== Metabolites in colonic feces of untreated Sprague-Dawley rats ==

Feces were collected from the colon of untreated adult Sprague-Dawley rats that served as controls in a podophyllotoxin toxicity study. Metabolites were measured with a widely targeted panel by liquid chromatography and triple-quadrupole mass spectrometry. Colonic contents mix diet residues, host secretions and products of the gut microbiota.

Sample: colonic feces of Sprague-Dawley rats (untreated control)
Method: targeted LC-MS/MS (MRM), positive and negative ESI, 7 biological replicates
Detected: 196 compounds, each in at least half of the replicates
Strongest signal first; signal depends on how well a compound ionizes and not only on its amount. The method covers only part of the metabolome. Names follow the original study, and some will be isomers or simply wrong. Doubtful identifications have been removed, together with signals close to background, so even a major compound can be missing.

Leucine; Tyrosine; Succinic acid; Valine; Hypoxanthine; Methionine; Phenylalanine; Glutamic acid; Malic acid; Citrulline; 2-Oxoglutaric acid; FA 18:2; Deoxycholic acid; Lysine; Kynurenic acid; 1,5-Anhydroglucitol; Isodeoxycholic acid; Deoxyinosine; Leu-Pro; Pantothenic acid; 4-Hydroxyphenyllactic acid; Fructose; Deoxyguanosine; Citric acid; Alanine; Azelaic acid; Proline.
Threonine; Hydroxyisocaproic acid; Enterolactone; Ketoleucine; N6-Acetyllysine; Creatine; Xanthine; Arginine; Adenosine; Lactic acid; FA 18:1; FA 16:1; 12-Ketolithocholic acid; Taurine; 4-Pyridoxic acid; Urocanic acid; FA 18:3; Glucuronic acid; 5'-Methylthioadenosine; Histidine; Taurohyocholic acid; Guanosine; N-Acetylglucosamine; FA 22:6; 2-Hydroxy-3-methylbutyric acid; LPE 18:2; Urobilinogen.
Tauromuricholic acid; Dimethylglycine; Carbamoylaspartic acid: detected in 6 of 7; 6-Ketolithocholic acid; Phenyllactic acid; Inosine; 7-Ketolithocholic acid; Citramalic acid; N-Acetylcadaverine; 13-HODE; Spermidine; myo-Inositol; CAR 2:0; FA 20:4; GABA; N-Acetylneuraminic acid; Phe-Ile; Palmitic acid; gamma-Glu-Ala; SM 42:2;O2; Cholic acid; Pyridoxamine; Betaine; ADMA; Ornithine; Myristic acid; Xanthosine.
N-Acetylornithine; FA 20:3; 4-Hydroxyphenylacetic acid; 2-Aminoadipic acid; Leu-Leu; Isocitric acid; Thiamine; S-Adenosylhomocysteine; N-Acetylalanine; Glycerophosphocholine; Gluconic acid; Glucose; Aspartic acid; CAR 4:0; Spermine; Pyruvic acid; FA 20:2; Threonic acid; SM 36:1;O2; Hydroxyproline; Glyceric acid; CAR 14:0; Hexose phosphate; Lauric acid; Serine; 3-Ureidopropionic acid; Agmatine.
3-Aminoisobutyric acid; 4-Aminobenzoic acid; Caproic acid; DG 16:0_18:2; 1-Methylhistidine; Indolelactic acid; Ribose; Kynurenine; LPE 20:4; Oleoyl ethanolamide; Creatinine; Inositol; cis-Aconitic acid; beta-Alanine; Adipic acid; Pyroglutamic acid; Quinolinic acid; Benzoic acid; 2-Oxobutanoic acid; Anserine; DG 18:0_18:2; Orotic acid; DG 18:1_18:1; Capric acid; Acetoacetic acid; Thymidine; Hypotaurine.
Pyridoxal; CAR 12:0; 3-Methylhistidine; DG 16:0_18:1; Asparagine; Taurolithocholic acid; SM 40:1;O2; CAR 16:1; Carnosine; DG 18:1_18:2; 3-Phosphoglyceric acid; Valeric acid; Uric acid; Pyridoxal 5'-phosphate; Choline; Folic acid; SM 38:1;O2; Indole-3-carboxaldehyde; Sphingosine; Glycolic acid; Pseudouridine; 1-Methylxanthine; DG 18:0_18:1; Uridine; Glucosamine; Palmitoylethanolamide; EPA.
AMP; 12-HETE; Butyric acid; N-Acetylglutamic acid; 15-HETE; 4-Hydroxyphenylpyruvic acid; Heptadecanoic acid; Bilirubin; 3-Hydroxyanthranilic acid; Glycerol 3-phosphate; SM 32:1;O2; Cystine; CAR 18:1; 3-Hydroxybutyric acid; Cer 18:0;O2/16:0; UMP; NAD+; 5-HETE; Fumaric acid; CAR 18:0; Allantoin; Sphinganine; Isovalerylglycine; Pyridoxine; LPE 22:6; Nicotinamide; Phosphoethanolamine: detected in 6 of 7.
1-Methylnicotinamide: detected in 5 of 7; 7-Ketodeoxycholic acid; CAR 18:2; LPE 18:1: detected in 6 of 7; CAR 16:0: detected in 6 of 7; Hippuric acid; Citraconic acid.

Free amino acids such as leucine, tyrosine and valine lead the list, alongside succinic acid, a common fermentation product of gut bacteria. Microbially modified bile acids such as deoxycholic and isodeoxycholic acid rank fairly high; several keto-lithocholic acids and the microbial lignan metabolite enterolactone are also present. Signal strength in targeted assays differs between compounds, so ranks are only a rough guide to relative amounts.